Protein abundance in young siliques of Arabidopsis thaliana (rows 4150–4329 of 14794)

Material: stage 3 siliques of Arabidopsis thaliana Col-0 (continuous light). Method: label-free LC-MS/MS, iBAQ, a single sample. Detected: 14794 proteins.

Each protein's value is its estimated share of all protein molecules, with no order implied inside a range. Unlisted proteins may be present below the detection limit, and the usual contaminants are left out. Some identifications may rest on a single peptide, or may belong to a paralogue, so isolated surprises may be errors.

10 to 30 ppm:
Gene name	Protein
AAP1	Amino acid permease 1
ACX2	Acyl-coenzyme A oxidase 2, peroxisomal
AKR4C11	Aldo-keto reductase family 4 member C11
AL6	PHD finger protein ALFIN-LIKE 6
ALAAT2	Alanine aminotransferase 2, mitochondrial
APG3	Peptide chain release factor APG3, chloroplastic
ARAC3	Rac-like GTP-binding protein ARAC3
ARID5	AT-rich interactive domain-containing protein 5
At1g21090	(thale cress) hypothetical protein
At1g23440	(thale cress) hypothetical protein
At1g24240	At1g24240/F3I6_17
AT1G25570	
At1g26520	CobW C-terminal domain-containing protein
At1g29320	At1g29320
At1g31550	GDSL esterase/lipase At1g31550
At1g33470	RNA-binding (RRM/RBD/RNP motifs) family protein
At1g44820	At1g44820
At1g61670	Lung seven transmembrane receptor family protein
At1g62780	Dimethylallyl, adenosine tRNA methylthiotransferase
At1g64390	Endoglucanase 6
At1g66130	NAD(P)-binding Rossmann-fold superfamily protein
At1g69340	(thale cress) hypothetical protein
At1g70570	Anthranilate phosphoribosyltransferase
At2g18330	AAA-type ATPase family protein
At2g24580	Probable sarcosine oxidase
At2g26210	Uncharacterized protein At2g26210
At2g27315	Egg cell-secreted-like protein (DUF1278)
At2g31710	Vacuolar ATPase assembly integral membrane protein VMA21 homolog
At2g39750	Probable methyltransferase PMT11
AT2G45730	
At2g47010	Calcium/calcium/calmodulin-dependent Serine/Threonine-kinase
At2g47050	Invertase/pectin methylesterase inhibitor family protein
AT3G01740	
At3g01850	Ribulose-phosphate 3-epimerase
At3g02220	Small acidic-like protein
At3g04650	AT3g04650/F7O18_13
At3g06410	Zinc finger CCCH domain-containing protein 34
At3g07640	(thale cress) hypothetical protein
At3g09100	mRNA guanylyltransferase
At3g12760	Defective in cullin neddylation protein
At3g13060	YTH domain-containing family protein
At3g17227	Plant invertase/pectin methylesterase inhibitor superfamily protein
At3g19508	LYR motif-containing protein At3g19508
At3g20680	(thale cress) hypothetical protein
At3g45770	Enoyl-[acyl-carrier-protein] reductase, mitochondrial
At3g56120	tRNA (guanine(37)-N(1))-methyltransferase 1
AT3G58110	
At3g62370	AT3G62370 protein
At4g00560	NAD(P)-binding Rossmann-fold superfamily protein
At4g01037	Protein WHAT'S THIS FACTOR 1 homolog, chloroplastic
At4g03120	U1 small nuclear ribonucleoprotein C
At4g03200	Uncharacterized protein At4g03200
At4g10280	(thale cress) hypothetical protein
At4g10440	Probable methyltransferase PMT17
At4g14200	Uncharacterized protein At4g14200
At4g18465	Probable pre-mRNA-splicing factor ATP-dependent RNA helicase DEAH9
At4g27120	DDRGK domain-containing protein 1
At4g28480	DNAJ heat shock family protein
At4g30310	FGGY carbohydrate kinase domain-containing protein
At4g32610	Copper ion binding protein
At4g33480	At4g33480
At4g36960	RRM domain-containing protein
At5g02940	Putative ion channel POLLUX-like 1
AT5G05480	
AT5G06260	
At5g11420	BIIDXI-like protein At5g11420
At5g15640	Mitochondrial substrate carrier family protein
At5g16060	COX assembly mitochondrial protein
At5g17010	D-xylose-proton symporter-like 2
At5g19050	Uncharacterized protein
At5g27760	(thale cress) hypothetical protein
At5g34940	Heparanase-like protein 3
At5g42895	ECA1 gametogenesis related family protein
At5g48370	HotDog ACOT-type domain-containing protein
At5g49540	ER membrane protein complex subunit 6
At5g59460	Scarecrow-like transcription factor 11 (SCL11)
ATHB-9	Homeobox-leucine zipper protein ATHB-9
AXL1	NEDD8-activating enzyme E1 regulatory subunit AXL
BCA3	Beta carbonic anhydrase 3
BGAL1	Beta-galactosidase 1
BGAL3	Beta-galactosidase 3
BIM2	Transcription factor BIM2
BOLA1	Protein BOLA1, chloroplastic
BRIX1-2	Ribosome biogenesis protein BRX1 homolog 2
CAR11	Protein C2-DOMAIN ABA-RELATED 11
CBP60B	Calmodulin-binding protein 60 B
CCR4-2	Carbon catabolite repressor protein 4 homolog 2
CDC25	Dual specificity phosphatase Cdc25
CEP1	KDEL-tailed cysteine endopeptidase CEP1
CESA6	Cellulose synthase A catalytic subunit 6 [UDP-forming]
CID4	Polyadenylate-binding protein-interacting protein 4
CINV2	Alkaline/neutral invertase CINV2
CP2	2-oxoglutarate and iron-dependent oxygenase domain-containing protein CP2
CRWN3	Protein CROWDED NUCLEI 3
CSU2	Protein COP1 SUPPRESSOR 2
CYP21-2	Peptidyl-prolyl cis-trans isomerase CYP21-2
DELTA-OAT	Ornithine aminotransferase, mitochondrial
DGK5	Diacylglycerol kinase 5
DMS3	Protein DEFECTIVE IN MERISTEM SILENCING 3
FOLD1	Bifunctional protein FolD 1, mitochondrial
FUC1	Alpha-L-fucosidase 1
GATA25	GATA transcription factor 25
GAUT4	Probable galacturonosyltransferase 4
GC5	Golgin candidate 5
GNTI	Alpha-1,3-mannosyl-glycoprotein 2-beta-N-acetylglucosaminyltransferase
GPDHC1	Glycerol-3-phosphate dehydrogenase [NAD(+)] GPDHC1, cytosolic
GRXC1	Glutaredoxin-C1
GT-2	Trihelix transcription factor GT-2
HDA6	Histone deacetylase 6
HERK1	Receptor-like protein kinase HERK 1
HIPP39	Heavy metal-associated isoprenylated plant protein 39
HISN7	Bifunctional phosphatase IMPL2, chloroplastic
HMGB7	High mobility group B protein 7
HPCA1	Leucine-rich repeat receptor protein kinase HPCA1
HSP90-1	Heat shock protein 90-1
IBR5	Protein-tyrosine-phosphatase IBR5
IMP1B	Mitochondrial ATP-independent inner membrane protease subunit 2
IMPL1	Phosphatase IMPL1, chloroplastic
IPUT1	Inositol phosphorylceramide glucuronosyltransferase 1
KIN14M	Kinesin-like protein KIN-14M
KINB2	SNF1-related protein kinase regulatory subunit beta-2
KPHMT1	3-methyl-2-oxobutanoate hydroxymethyltransferase 1, mitochondrial
LTPG12	Non-specific lipid transfer protein GPI-anchored 12
LUG	Transcriptional corepressor LEUNIG
MAP1D	Methionine aminopeptidase 1D, chloroplastic/mitochondrial
MED9	Mediator of RNA polymerase II transcription subunit 9
MNS1	Mannosyl-oligosaccharide 1,2-alpha-mannosidase MNS1
MPC3	Mitochondrial pyruvate carrier 3
MTV1	Protein MODIFIED TRANSPORT TO THE VACUOLE 1
NAC052	NAC domain containing protein 52
NF-YB11	DNA polymerase II subunit B4
NPF1.1	Protein NRT1/ PTR FAMILY 1.1
NPF8.2	Protein NRT1/ PTR FAMILY 8.2
PAE10	Pectin acetylesterase 10
PAO	Pheophorbide a oxygenase, chloroplastic
PATROL1	Protein unc-13 homolog
PCMP-H66	Pentatricopeptide repeat-containing protein At2g15690, mitochondrial
PCO3	Plant cysteine oxidase 3
PDS5E	Sister chromatid cohesion protein PDS5 homolog E
PER28	Peroxidase 28
PEX19-1	Peroxisome biogenesis protein 19-1
PI4KA1	Phosphatidylinositol 4-kinase alpha 1
PIRL4	Plant intracellular Ras-group-related LRR protein 4
PPCS1	Phosphopantothenate--cysteine ligase 1
PXG4	Probable peroxygenase 4
RECA	DNA repair protein recA homolog 1, chloroplastic
RFC3	Replication factor C subunit 3
RH39	DEAD-box ATP-dependent RNA helicase 39
RH46	DEAD-box ATP-dependent RNA helicase 46
RPA2B	Replication protein A 32 kDa subunit B
RPL2-C	Large ribosomal subunit protein uL2my, C-terminal part
RPL3B	Large ribosomal subunit protein uL3m
RRP4	Exosome complex component RRP4 homolog
RRP6L2	Protein RRP6-like 2
SAMC1	S-adenosylmethionine carrier 1, chloroplastic/mitochondrial
SAT32	
SBT1.2	Subtilisin-like protease SBT1.2
SCD1	DENN domain and WD repeat-containing protein SCD1
SDH2-2	Succinate dehydrogenase [ubiquinone] iron-sulfur subunit 2, mitochondrial
SDR	Tropinone reductase homolog At2g29360
SEC23A	Protein transport protein SEC23 A
SEC23E	Protein transport protein SEC23 E
SH3P1	SH3 domain-containing protein 1
SH3P3	SH3 domain-containing protein 3
SIP1-1	Aquaporin SIP1-1
SKL1	Probable inactive shikimate kinase like 1, chloroplastic
SPH15	S-protein homolog 15
SRP14	Signal recognition particle 14 kDa protein
SS2	Starch synthase 2, chloroplastic/amyloplastic
SYP51	Syntaxin-51
TL20.3	Thylakoid lumenal protein TL20.3, chloroplastic
TOM5	Mitochondrial import receptor subunit TOM5 homolog
TPK1	Thiamine pyrophosphokinase 1
TPS1	Alpha,alpha-trehalose-phosphate synthase [UDP-forming] 1
UBP3	Ubiquitin carboxyl-terminal hydrolase 3
UKL1	Uridine/cytidine kinase UKL1, chloroplastic
VPS9A	Vacuolar protein sorting-associated protein 9A
VRN1	B3 domain-containing transcription factor VRN1
ZEU1	Thymidylate kinase
ZFN1	Zinc finger CCCH domain-containing protein 33